Negative-mode untargeted metabolite profile of serum from healthy male C57BL/6 mice

Serum was taken from healthy male C57BL/6 mice that served as the untreated reference group in a study of dextran sulfate sodium–induced colitis and a microbiota-regulating nanomedicine. Blood was left to clot for an hour in the cold before the serum was separated. The serum was then extracted with cold methanol and profiled by reverse-phase liquid chromatography with high-resolution mass spectrometry in negative ion mode, which favours acidic compounds such as fatty acids, organic acids and sulfated conjugates.

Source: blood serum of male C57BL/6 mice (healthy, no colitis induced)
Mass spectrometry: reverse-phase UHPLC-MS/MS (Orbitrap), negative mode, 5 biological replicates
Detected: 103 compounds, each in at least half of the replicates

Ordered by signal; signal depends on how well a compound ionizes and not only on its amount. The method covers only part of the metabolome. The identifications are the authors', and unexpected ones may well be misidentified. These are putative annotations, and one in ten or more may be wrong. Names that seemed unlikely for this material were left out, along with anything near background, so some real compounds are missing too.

1. Arachidonic acid
2. 12-HETE
3. LPC 18:2
4. Stearic acid
5. LPC 18:1
6. Dihomo-gamma-linolenic acid
7. Uric acid
8. FA 22:5
9. LPE 22:6
10. Indoxyl sulfate
11. FA 22:4
12. 3-Hydroxybutyric acid
13. Hippuric acid
14. p-Cresol sulfate
15. 2-Hydroxybutyric acid
16. LPE 16:0
17. LPE 18:0
18. Phenylacetylglycine
19. LPC 18:3
20. Pantothenic acid
21. FA 20:2
22. LPE 18:1
23. Malic acid
24. Citric acid
25. Hydroxyphenyllactic acid
26. 9,10-DiHOME
27. Threonic acid
28. FA 20:1
29. Indolelactic acid
30. Allantoin
31. N-Acetylleucine
32. S1P d18:1
33. Azelaic acid
34. Glycerol 2-phosphate
35. 2-Hydroxyisocaproic acid
36. LPE P-16:0
37. N-Acetylphenylalanine
38. p-Cresol glucuronide
39. Heptadecanoic acid
40. Isovalerylglycine
41. PI 18:0_20:4
42. N-Lactoyl-phenylalanine
43. Threonine
44. LPE 20:3
45. Tetradecanedioic acid
46. PE P-18:0
47. Butyrylglycine
48. LPE P-18:1
49. Phenyllactic acid
50. 2-Hydroxyglutaric acid
51. Suberic acid
52. Glycerophosphoglycerol
53. Adipic acid
54. Arachidic acid
55. LPE 22:5
56. Deoxycholic acid
57. 2-Aminoadipic acid
58. Glucuronic acid
59. N-Acetylmethionine
60. N-Acetylglutamic acid
61. 4-Hydroxyphenylpyruvic acid
62. Acetylglycine
63. gamma-Glu-Val
64. Pimelic acid
65. N-Acetyltyrosine
66. Pseudouridine
67. LPE 22:4
68. 2-Oxoadipic acid
69. Xanthosine
70. Pristanic acid
71. Asparagine
72. Pentadecanoic acid
73. Tiglylglycine
74. FA 24:1
75. Phe-Thr
76. Glycerophosphoinositol
77. 5-Hydroxyindoleacetic acid
78. 7-Ketolithocholic acid
79. N-Acetylglutamine
80. Deoxyuridine
81. LPA 16:0
82. Behenic acid
83. N-Acetylneuraminic acid
84. 4-Hydroxyhippuric acid
85. gamma-Glu-Gln
86. N-Glycolylneuraminic acid
87. Cer 18:0;O2/22:0
88. N6-Acetyllysine
89. Kynurenic acid
90. N2,N2-Dimethylguanosine
91. Tricosanoic acid
92. Ophthalmic acid
93. Inosine
94. Val-Tyr
95. Leu-Ile
96. Leu-Phe
97. gamma-Glu-Ser
98. Val-Val
99. N-Palmitoylglycine
100. Phe-Val
101. Val-Met
102. Thr-Leu
103. Leu-Asn

Free fatty acids, especially arachidonic acid, lead the list alongside 12-HETE. 12-HETE is made by platelet 12-lipoxygenase, and much of it in serum can form while the blood clots, so its level reflects sample handling as well as the circulation. Gut-microbial co-metabolites such as indoxyl sulfate, p-cresol sulfate, hippuric acid and phenylacetylglycine are also prominent.